== Lys-Trp ==

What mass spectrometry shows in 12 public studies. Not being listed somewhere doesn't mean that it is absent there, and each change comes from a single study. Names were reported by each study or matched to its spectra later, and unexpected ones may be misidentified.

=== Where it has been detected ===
  abdomen (Apis mellifera) | 1 study
  cultured cells (Bacillus siamensis) | 1 study
  seed (Chenopodium album) | 1 study
  seed (Chenopodium formosanum) | 1 study
  seed (Chenopodium quinoa) | 1 study
  liver (Eleutheronema tetradactylum) | 1 study
  cecal contents (Gallus gallus) | 1 study
  feces (Homo sapiens) | 1 study
  feces (Mus musculus) | 1 study
  esophagus (Rattus norvegicus) | 1 study
  midgut (Sesamia inferens) | 1 study
  fermented vegetable (microbial community with Brassica napus with Allium chrysanthum) | 1 study

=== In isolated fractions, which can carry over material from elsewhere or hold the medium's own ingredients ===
  cell suspension culture, soluble fraction (Arabidopsis thaliana) | 1 study
  cultured cells, culture medium (Lacticaseibacillus rhamnosus) | 1 study

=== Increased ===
  Huang Suan fermented vegetable made from young rapeseed pods and Allium chrysanthum; fermentation day 5 vs day 0: 6.7x (n=3)
  Huang Suan fermented vegetable made from young rapeseed pods and Allium chrysanthum; fermentation day 10 vs day 0: 5.9x (n=3)
  Huang Suan fermented vegetable made from young rapeseed pods and Allium chrysanthum; fermentation day 15 vs day 0: 5.3x (n=3)
  Huang Suan fermented vegetable made from young rapeseed pods and Allium chrysanthum; fermentation day 20 vs day 0: 5.2x (n=3)